# Gln-Val

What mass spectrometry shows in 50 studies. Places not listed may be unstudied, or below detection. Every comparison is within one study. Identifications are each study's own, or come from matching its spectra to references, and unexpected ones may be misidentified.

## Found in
* feces (Mus musculus): 8 studies
* cecal contents (Mus musculus): 6 studies
* feces (Homo sapiens): 5 studies
* colon contents (Mus musculus): 5 studies
* liver (Mus musculus): 2 studies
* intestinal contents (Acrossocheilus fasciatus): 1 study
* leaf (Arabidopsis thaliana): 1 study
* leaf (Arabidopsis thaliana with Pseudomonas syringae): 1 study
* fruiting body (Auricularia heimuer): 1 study
* cultured cells (Bacillus siamensis): 1 study
* rumen fluid (Bos grunniens): 1 study
* rumen fluid (Bos taurus): 1 study
* feces (Bos taurus): 1 study
* pistil (Clematis): 1 study
* jejunal contents (Gallus gallus): 1 study
* tuber (Gastrodia elata with Heyndrickxia coagulans): 1 study
* cultured cells (Hannaella zeae): 1 study
* saliva (Homo sapiens): 1 study
* breast milk (Homo sapiens): 1 study
* cultured cells (Klebsiella pneumoniae): 1 study
* intestinal contents (Micropterus salmoides): 1 study
* cecal contents (Mus musculus with Clostridioides difficile): 1 study
* colonic contents (Mus musculus): 1 study
* stomach (Mus musculus): 1 study
* cecal contents (Rattus norvegicus): 1 study
* feces (Rattus norvegicus): 1 study
* feces (Rhinolophus ferrumequinum): 1 study
* intestinal contents (Siniperca chuatsi): 1 study
* cultured cells (Streptomyces clavuligerus): 1 study
* fermented vegetable (microbial community with Brassica napus with Allium chrysanthum): 1 study

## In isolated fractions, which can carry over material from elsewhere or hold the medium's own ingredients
* cultured cells, culture medium (Akkermansia muciniphila): 1 study

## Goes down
* infants vs their mothers, 3 months postpartum, in stool of human infants vs stool of postpartum mothers: 8.8-fold (n=41)
* fermentation day 5 vs day 0, in Huang Suan fermented vegetable made from young rapeseed pods and Allium chrysanthum: 1.5-fold (n=3)
* fermentation day 20 vs day 0, in Huang Suan fermented vegetable made from young rapeseed pods and Allium chrysanthum: 1.7-fold (n=3)